Title: Fecal metabolites of female C57BL/6J mice after antibiotic treatment versus untreated mice [1-177 of 532]

Female C57BL/6J mice were given antibiotics to deplete the gut microbiota, and their fresh stool was compared with stool from untreated mice by untargeted liquid chromatography–mass spectrometry. Gut bacteria ferment dietary carbohydrates, deconjugate and transform bile acids, and convert tryptophan into indole compounds. The study asked how such microbial products shape pathogenic Th17 cells in experimental autoimmune encephalomyelitis, a mouse model of multiple sclerosis.

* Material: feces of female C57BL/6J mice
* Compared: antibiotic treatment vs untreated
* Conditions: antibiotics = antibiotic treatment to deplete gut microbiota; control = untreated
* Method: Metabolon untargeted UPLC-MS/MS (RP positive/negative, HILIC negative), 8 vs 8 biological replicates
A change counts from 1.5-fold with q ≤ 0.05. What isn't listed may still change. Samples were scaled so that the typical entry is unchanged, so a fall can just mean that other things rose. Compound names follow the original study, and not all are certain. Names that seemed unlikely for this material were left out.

Of 715 compounds compared, 234 were higher and 298 lower in “antibiotics” than in “control”.

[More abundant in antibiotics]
molecule,fold,consistent replicates
Cystine,830x,8/8
Digalactosylglycerol (tentative),800x,8/8
Galactonic acid,390x,8/8
"N,N,N-Trimethyl-alanylproline betaine",310x,8/8
Mannitol or Sorbitol,310x,8/8
Gluconic acid,260x,8/8
Urea,240x,8/8
Lyxonic acid,220x,8/8
Galactosylglycerol,210x,8/8
"N,N-Dimethyl-Pro-Pro",200x,8/8
Mannonic acid (tentative),190x,8/8
Taurocholic acid,180x,8/8
Pentonic acid (tentative),160x,8/8
Tauromuricholic acid,120x,8/8
1-Methylguanosine,120x,8/8
Allantoin,100x,8/8
Arabonic acid or Xylonic acid,95x,8/8
Feruloylputrescine,86x,8/8
1-Methyladenosine,83x,8/8
Taurochenodeoxycholic acid,75x,8/8
Tauroursodeoxycholic acid,67x,8/8
Gulonic acid (tentative),60x,8/8
Quinic acid,57x,8/8
CAR 14:1 (tentative),51x,8/8
Arginine,47x,8/8
CAR 12:0,45x,8/8
Nicotianamine,38x,8/8
Arabitol or Xylitol,38x,8/8
2'-Deoxymugineic acid,31x,8/8
Saccharopine,31x,8/8
2-Oxoarginine (tentative),30x,8/8
Ribonic acid,28x,8/8
Glucuronic acid,26x,8/8
Guanosine,24x,8/8
Fructose,20x,8/8
2'-O-Methylcytidine,18x,8/8
Creatinine,16x,8/8
N-Acetylalanine,16x,8/8
Threonic acid,16x,8/8
4-Guanidinobutanoic acid,16x,8/8
"N,N'-Diacetylchitobiose",15x,8/8
myo-Inositol,15x,8/8
Succinylcarnitine,14x,8/8
Asparagine,14x,8/8

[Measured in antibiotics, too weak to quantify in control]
name,replicates detected
Hercynine (tentative),8/8
"N2,N2-Dimethylguanosine",8/8
1-Methylinosine,8/8
5'-Deoxy-5'-(methylsulfinyl)adenosine,8/8
CAR 12:1,8/8
2-O-Methylascorbic acid,8/8
Taurochenodeoxycholic acid sulfate,8/8
Feruloylquinic acid,8/8
3-Methylcytidine,8/8
CAR 10:1,8/8
Dimethylguanidino valeric acid (tentative),8/8
p-Coumaric acid sulfate,8/8
CAR 10:0,8/8
N6-Carbamoylthreonyladenosine,8/8
alpha-CMBHC glucuronide,8/8
Ferulylglycine,8/8
Isocitric lactone,8/8
"N1,N10-Dicoumaroylspermidine",8/8
Genistein sulfate (tentative),8/8
CAR 8:0,8/8
PE 18:0_22:6 (tentative),8/8
N-Lactoyl-phenylalanine,8/8
Daidzein sulfate,8/8
Dihydrobiopterin,8/8
PC 18:2_20:4 (tentative),8/8
Vanillin 4-sulfate,8/8
Tartronic acid,8/8
Tauroursodeoxycholic acid sulfate,8/8
Vanilloylglycine,8/8
DGDG 16:0_18:3,8/8
CAR 18:0;DC (tentative),8/8
Soyasaponin I,8/8
Taurodeoxycholic acid sulfate (tentative),8/8
"5alpha-Pregnane-3beta,20alpha-diol disulfate",8/8
Succinoyltaurine,8/8
Allantoic acid,8/8
N-Acetylvaline,8/8
N-Lactoylleucine,8/8
N-Acetylaspartylglutamic acid,8/8
Biopterin,8/8
alpha-CEHC glucuronide (tentative),8/8
MG 22:6,8/8
Vanillactic acid,8/8
4-Hydroxyhippuric acid,8/8

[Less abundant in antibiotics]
name,fold,consistent replicates
Deoxycholic acid,8300x,8/8
beta-Muricholic acid,2200x,8/8
10-Hydroxystearic acid,670x,7/7
Pentadecanoic acid,360x,8/8
N-Acetylhistamine,300x,4/4
N-Methylproline,210x,3/3
Nicotinic acid,170x,8/8
Adenine,110x,8/8
N5-Acetylornithine,90x,5/5
Fumaric acid,56x,7/7
11-Methyltridecanoic acid or 12-Methyltridecanoic acid,54x,2/2
Deoxycarnitine,48x,8/8
AMP,47x,4/4
N-Acetylmuramic acid,43x,7/7
dCMP,39x,3/3
N-Acetylglutamic acid,35x,8/8
Diaminopimelic acid,34x,2/2
Deoxyadenosine,33x,8/8
Pipecolic acid,32x,8/8
Pi-Methylimidazoleacetic acid,31x,8/8
3-Dehydrosphinganine,30x,8/8
Cytosine,30x,8/8
Uracil,29x,8/8
N-Acetylcadaverine,26x,7/7
CMP,24x,7/7
Cer 18:1;O2/16:0;OH,24x,4/4
Gentisic acid,23x,6/6
3-Hydroxyhexadecanoic acid,22x,8/8
Cer 18:0;O3/16:0,21x,8/8
Glycerol 3-phosphate,21x,8/8
Sebacic acid,20x,7/7
"N,N-Dimethylvaline",20x,8/8
Formiminoglutamic acid,19x,8/8
LPG 18:1 (tentative),19x,7/7
Dodecanedioic acid,19x,7/7
5-Aminopentanoic acid,18x,7/7
2-Isopropylmalic acid,18x,6/6
N-Acetylaspartic acid,17x,8/8
3-Ureidoisobutyric acid,17x,8/8
Glutaric acid,16x,7/7
Succinic acid,16x,8/8
Malic acid,15x,8/8
Oxindole-3-acetic acid,15x,8/8
Indole-3-carboxylic acid,15x,8/8

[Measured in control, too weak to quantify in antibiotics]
molecule,replicates detected
Lithocholic acid,8/8
Hyodeoxycholic acid,8/8
Ursocholic acid,8/8
alpha-Muricholic acid,8/8
12-Ketolithocholic acid,8/8
12alpha-Hydroxy-3-oxo-5beta-cholanoic acid,8/8
7-Ketodeoxycholic acid,8/8
Hyocholic acid,8/8
"N,N-Dimethylalanine",8/8
Isohyodeoxycholic acid,8/8
Murideoxycholic acid,8/8
6-Oxolithocholic acid,8/8
Methylsuccinic acid,8/8
Dehydrolithocholic acid,8/8
Nicotinamide riboside,8/8
Hydrocinnamic acid,8/8
Enterolactone,8/8
N-Methylalanine,8/8
Sarcosine,8/8
4-Amino-5-hydroxymethyl-2-methylpyrimidine,8/8
dAMP,8/8
2'-CMP or 3'-CMP,8/8
PE 16:0_16:0 (tentative),8/8
PG 16:0_18:1,8/8
Histamine,8/8
FAHFA 18:2/18:0 (tentative),8/8
UMP,8/8
Sedoheptulose 7-phosphate,8/8
Nicotinic acid mononucleotide,8/8
Mesobilirubinogen,8/8
gamma-Glu-Cit (tentative),8/8
Thymine,8/8
GMP,8/8
Homoserine,8/8
Pyridoxamine 5'-phosphate,8/8
Enterodiol,8/8
3-(3-Hydroxyphenyl)propanoic acid,8/8
dTMP,8/8
Coprostanol,8/8
Adenylyladenosine (tentative),8/8
FMN,8/8
Butyrylputrescine or Isobutyrylputrescine,8/8
Adenylyl-(3'-5')-uridine,8/8
Thiamine monophosphate,8/8
3-Hydroxyphenylacetic acid,8/8

Taurine-conjugated bile acids such as taurocholic and tauromuricholic acid rise more than 100-fold. Deconjugated and secondary bile acids fall sharply: deoxycholic acid and beta-muricholic acid drop by thousands of fold, and lithocholic, hyodeoxycholic and several other secondary bile acids were not detected in treated mice. This fits the loss of bacterial bile acid metabolism, as do the accumulation of sugar alcohols, sugar acids and some sugars such as fructose and sucrose, the fall in the bacterial cell-wall components diaminopimelic acid and N-acetylmuramic acid, and the roughly 15-fold fall in indole-3-carboxylic acid.